# Small molecules in mature Holstein cow milk (Bos taurus) by HILIC LC-MS, negative ion mode

Milk was collected from Holstein dairy cows at least two weeks after calving and frozen until analysis. Proteins and some lipids were removed by cold solvent extraction, leaving the hydrophilic metabolome. The extract was measured by hydrophilic interaction chromatography with high-resolution tandem mass spectrometry in negative ion mode.

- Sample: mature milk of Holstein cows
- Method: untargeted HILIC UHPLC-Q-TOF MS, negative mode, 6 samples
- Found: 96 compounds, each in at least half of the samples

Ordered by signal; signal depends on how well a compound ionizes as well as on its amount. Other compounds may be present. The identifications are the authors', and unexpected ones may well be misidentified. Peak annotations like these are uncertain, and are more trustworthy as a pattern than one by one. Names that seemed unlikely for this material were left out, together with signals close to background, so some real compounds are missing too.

rank,name
1,Citric acid
2,Oleic acid
3,Allantoin
4,Palmitic acid
5,N-Acetylglucosamine 1-phosphate
6,Uridine
7,Stearic acid
8,Malic acid
9,2-Hydroxyglutaric acid
10,Linoleic acid
11,Glutamic acid
12,Orotic acid
13,Glycerophosphoethanolamine
14,Galactose 1-phosphate
15,Palmitoleic acid
16,2-Oxoglutaric acid
17,Lauric acid
18,LPE 18:2
19,Capric acid
20,LPE 18:1
21,Pentadecanoic acid
22,Uric acid
23,4-Pyridoxic acid
24,Gluconic acid
25,Glycerol 3-phosphate
26,Myristoleic acid
27,cis-Aconitic acid
28,2-Hydroxyisocaproic acid
29,Caprylic acid
30,PE 36:3
31,Isoleucine
32,PC 34:2
33,Taurine
34,Benzoic acid
35,UDP-glucuronic acid
36,Adenine
37,N-Acetylneuraminic acid
38,3-Hydroxybutyric acid
39,PS 18:0_18:2
40,PC 36:3
41,LPA 18:0
42,PE 36:2
43,PI 36:2
44,CDP-ethanolamine
45,FA 20:1
46,3'-Galactosyllactose
47,Galactose
48,PI 16:0_18:1
49,Hydroxyphenyllactic acid
50,PE 34:2
51,PI 38:4
52,PE 36:4
53,CMP-N-acetylneuraminic acid
54,PC 36:4
55,Indoxyl sulfate
56,Pyridoxal
57,Valine
58,Pseudouridine
59,Phosphoethanolamine
60,FA 13:0
61,Proline
62,Carbamoylaspartic acid
63,Deoxycytidine
64,CMP
65,2-Hydroxybutyric acid
66,Cholesterol sulfate
67,Riboflavin
68,Arachidic acid
69,PC 34:3
70,LPC 18:0
71,2-Phosphoglyceric acid
72,PE 34:1
73,PC 32:2
74,Serine
75,PS 16:0_18:1
76,Kynurenic acid
77,PE 34:3
78,Threonine
79,PE 38:5
80,Disialyllactose
81,Deoxyinosine
82,LPE 16:0
83,N-Acetylglucosamine
84,PI 38:5
85,Hypotaurine
86,N-Acetylglutamic acid
87,Ascorbic acid
88,Ornithine
89,Fucose
90,Isobutyrylglycine
91,Dihydroxyacetone phosphate
92,PE P-16:0/20:4
93,PS 18:0_20:4
94,3-Hydroxyoctanoic acid
95,Azelaic acid
96,FA 24:1

Citric acid gives the strongest signal, followed by oleic acid, allantoin and palmitic acid. Orotic acid, a pyrimidine precursor well known in ruminant milk, also ranks high. Sugar phosphates tied to lactose and glycan synthesis, N-acetylglucosamine 1-phosphate and galactose 1-phosphate, stand out as well.